# Rumen fluid metabolites of Zhongdian yaks fed a total mixed ration indoors versus grazing pasture

Adult Zhongdian yaks either grazed natural pasture all day or were housed and fed a total mixed ration for 60 days. Rumen fluid was then drawn by oral stomach tube, and its small molecules were profiled by hydrophilic-interaction LC-MS/MS in positive ion mode. Rumen fluid holds compounds that come straight from the feed as well as those made or consumed by the microbial community, so a change in diet alters both sources at once.

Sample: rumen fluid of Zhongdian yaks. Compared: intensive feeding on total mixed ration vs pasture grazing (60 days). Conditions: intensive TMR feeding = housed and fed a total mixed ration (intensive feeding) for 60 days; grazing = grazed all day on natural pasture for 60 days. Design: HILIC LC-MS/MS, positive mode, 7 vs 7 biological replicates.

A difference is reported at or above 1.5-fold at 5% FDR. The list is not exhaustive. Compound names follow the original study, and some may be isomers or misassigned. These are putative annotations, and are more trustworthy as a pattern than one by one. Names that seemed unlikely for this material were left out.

Of 28 compounds compared, 3 were higher and 9 lower in “intensive TMR feeding” than in “grazing”.

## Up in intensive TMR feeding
* 5-Aminopentanoic acid	13x, 7/7 agree
* Betaine	9.2x, 7/7 agree
* Choline	2.7x, 7/7 agree

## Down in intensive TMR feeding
* GABA	230x, 6/6 agree
* Adenosine	15x, 7/7 agree
* Creatine	8.9x, 7/7 agree
* N-Acetylputrescine	6.5x, 7/7 agree
* Arginine	4.6x, 7/7 agree
* Methionine	3x, 7/7 agree
* Glutamic acid	2.6x, 6/7 agree
* Lysine	2x, 7/7 agree
* Deoxyadenosine	1.8x, 7/7 agree

Under intensive feeding, GABA, a compound present in fresh forage and also made by microbial decarboxylation of glutamate, is far lower than in grazing animals, and several free amino acids (arginine, methionine, glutamate, lysine) are also lower. 5-Aminopentanoic acid, a microbial breakdown product of lysine and proline, is higher, as are betaine and choline. Because the two diets differ in ingredients, some of these differences may reflect what was eaten rather than microbial activity.